Title: Shoot polar metabolites of Lotus tenuis var. La Esmeralda under gradual NaCl stress

Lotus tenuis (narrowleaf trefoil, also called Lotus glaber) is a forage legume grown in grasslands and counted among the glycophytic species in this comparison. Plants in soil were given nutrient solution with NaCl increased in steps to 150 mM from day 8, or none. Whole shoots were collected after 32 days of cultivation and profiled for polar metabolites by GC-MS.

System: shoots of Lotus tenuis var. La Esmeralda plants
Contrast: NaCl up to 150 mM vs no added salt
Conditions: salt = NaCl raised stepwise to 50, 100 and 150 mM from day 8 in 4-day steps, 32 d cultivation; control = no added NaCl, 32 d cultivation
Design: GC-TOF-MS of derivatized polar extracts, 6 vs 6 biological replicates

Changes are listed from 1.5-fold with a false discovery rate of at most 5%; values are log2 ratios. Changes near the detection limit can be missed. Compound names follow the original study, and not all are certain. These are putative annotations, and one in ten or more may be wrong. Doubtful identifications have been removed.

Of 45 compounds tested, 10 were higher and 2 lower in “salt” than in “control”.

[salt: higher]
Proline: +3.4, 6/6 agree, q=0.007; Glycerophosphoglycerol: +2.5, 6/6 agree, q=2e-05; Pipecolic acid: +2.2, 6/6 agree, q=0.01; Serine: +2.0, 6/6 agree, q=0.002; 4-O-Methyl-myo-inositol: +1.8, 6/6 agree, q=5e-05; Glyceric acid: +1.4, 6/6 agree, q=8e-06; Trehalose: +1.4, 6/6 agree, q=0.01; Fructose: +0.9, 6/6 agree, q=0.01; Threonine: +0.8, 6/6 agree, q=0.005; Methyl glucoside: +0.7, 6/6 agree, q=0.04.

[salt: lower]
Fumaric acid: -1.1, 6/6 agree, q=0.007; Gulonic acid: -0.7, 5/5 agree, q=0.04.

Proline is the strongest increase, at about tenfold. Pipecolic acid, serine, 4-O-methyl-myo-inositol and trehalose also rise. Glycerophosphoglycerol, a product of phospholipid turnover, increases about fivefold.